Metabolites in root exudates of soil-grown peach trees (Prunus persica), positive-ion LC-MS

Peach tree roots were rinsed, placed in sealed tubes of ultrapure water and incubated in their original soil for a day. The water collected the compounds the roots released, which shape the surrounding rhizosphere and its microbes. The exudates were profiled by untargeted liquid chromatography–mass spectrometry in positive ion mode.

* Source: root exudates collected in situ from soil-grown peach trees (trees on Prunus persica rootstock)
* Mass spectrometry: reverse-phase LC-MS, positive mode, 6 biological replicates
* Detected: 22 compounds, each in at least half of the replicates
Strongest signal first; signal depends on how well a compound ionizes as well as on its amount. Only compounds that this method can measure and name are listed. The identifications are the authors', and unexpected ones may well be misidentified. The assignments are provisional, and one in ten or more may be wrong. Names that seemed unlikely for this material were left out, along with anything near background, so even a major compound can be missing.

* Valine
* Stigmasterol
* Adenosine
* Phloretin
* LPC 18:2
* LPC 18:1
* Nicotinic acid
* Guanine
* Procyanidin B1
* Procyanidin B2
* Glycerophosphocholine
* Isoleucine
* LPC 18:3
* Proline
* Pyroglutamic acid
* N2-Acetylornithine
* Choline
* Pipecolic acid
* Jasmonic acid
* Naringenin
* Threonine
* Alanine

Amino acids are prominent, led by valine, together with nucleosides and bases such as adenosine and guanine. Flavonoid-related compounds include phloretin, naringenin and the procyanidin dimers B1 and B2, and the defence-related signals jasmonic acid and pipecolic acid were also detected. Lysophosphatidylcholines and stigmasterol are membrane constituents and glycerophosphocholine is a product of membrane lipid breakdown, so they may partly come from damaged or sloughed root cells rather than from active secretion.